Plasma metabolites across healthy donors, benign liver lesions and hepatocellular carcinoma (positive-mode HILIC LC-MS)

Plasma from healthy donors, patients with benign liver lesions and patients with hepatocellular carcinoma (HCC) was profiled by untargeted positive-mode HILIC Orbitrap mass spectrometry. Many HCC patients have cirrhosis, which impairs hepatic uptake of bile acids from the blood.

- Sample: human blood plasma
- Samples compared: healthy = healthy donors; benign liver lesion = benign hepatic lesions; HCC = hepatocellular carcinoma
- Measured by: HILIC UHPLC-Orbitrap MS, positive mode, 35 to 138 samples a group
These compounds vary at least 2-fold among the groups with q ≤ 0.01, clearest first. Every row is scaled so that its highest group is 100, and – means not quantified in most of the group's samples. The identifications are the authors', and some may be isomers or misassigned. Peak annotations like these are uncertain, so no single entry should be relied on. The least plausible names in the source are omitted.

Molecule	healthy	benign liver lesion	HCC
Glycocholic acid	10	35	100
Glycodeoxycholic acid	17	36	100
CAR 10:0	100	25	27
CAR 8:0	100	29	32
Cholic acid	8	38	100
Phenylacetylglutamine	18	67	100
CAR 12:0	100	31	37
2-Piperidone	17	91	100
CAR 14:1	100	38	47
Cotinine	37	19	100

Glycocholic acid, glycodeoxycholic acid and cholic acid are lowest in healthy donors, intermediate with benign lesions and highest in HCC. The medium-chain acylcarnitines CAR 8:0, 10:0 and 12:0 and the long-chain CAR 14:1 peak in healthy donors. Cotinine, a nicotine metabolite that is highest in HCC, likely reflects smoking rather than the tumour.